# Fecal metabolites in human infants compared with their mothers

Stool from infants aged up to twelve months was compared with stool from their own mothers. Both were profiled by gas chromatography–mass spectrometry after alkyl chloroformate derivatization. The infant gut microbiota is less diverse than the adult one and the diet is milk-based, so the differences reflect microbial maturity and diet together.

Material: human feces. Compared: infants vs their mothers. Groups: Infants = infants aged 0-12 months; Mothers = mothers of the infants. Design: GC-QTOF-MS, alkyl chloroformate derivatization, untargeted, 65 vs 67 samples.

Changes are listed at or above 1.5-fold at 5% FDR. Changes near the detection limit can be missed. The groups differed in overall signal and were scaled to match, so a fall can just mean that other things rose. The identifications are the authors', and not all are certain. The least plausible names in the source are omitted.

Of 68 compounds compared, 13 were higher and 26 lower in “Infants” than in “Mothers”.

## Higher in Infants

| metabolite | fold |
| --- | --- |
| Citric acid | 5.5× |
| Putrescine | 5.5× |
| FA 20:3 | 4.6× |
| Docosahexaenoic acid | 3.9× |
| Lauric acid | 3.3× |
| Sarcosine | 2.8× |
| Cysteine | 2.8× |
| Arachidonic acid | 2.7× |
| 2-Aminobutyric acid | 2.5× |
| FA 22:5 | 2.4× |
| Succinic acid | 2× |
| FA 13:0 | 1.8× |
| N-Acetylaspartic acid | 1.5× |

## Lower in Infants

| metabolite | fold |
| --- | --- |
| Valeric acid | 22× |
| Caproic acid | 21× |
| p-Cresol | 20× |
| Hydrocinnamic acid | 20× |
| 3-Methylindole | 20× |
| Azelaic acid | 7× |
| Indole | 5.8× |
| 3-Methyladipic acid | 5.5× |
| Isovaleric acid | 5.4× |
| 2-Methylbutyric acid | 4.9× |
| Glutaric acid | 3.3× |
| 13-Methylmyristic acid | 3× |
| Phenylacetic acid | 2.9× |
| Isopalmitic acid or Anteisopalmitic acid | 2.4× |
| Pentadecanoic acid | 2.4× |
| Pimelic acid | 2.4× |
| 12-Methyltetradecanoic acid | 2.3× |
| Methylsuccinic acid | 2.2× |
| Anthranilic acid | 2.1× |
| Suberic acid | 2.1× |
| 12-Methyltridecanoic acid | 1.8× |
| 15-Methylpalmitic acid | 1.8× |
| beta-Alanine | 1.8× |
| 14-Methylhexadecanoic acid | 1.7× |
| 11-Methyldodecanoic acid | 1.6× |
| Stearic acid | 1.6× |

The largest drops in infants are in products of bacterial fermentation in the adult colon, each around twenty-fold: valeric and caproic acid, p-cresol, hydrocinnamic acid and 3-methylindole (skatole). Branched-chain acids from amino-acid fermentation, such as isovaleric and 2-methylbutyric acid, are about five-fold lower. Citric acid, putrescine and polyunsaturated fatty acids are higher in infants, though diet cannot be separated from age in this comparison.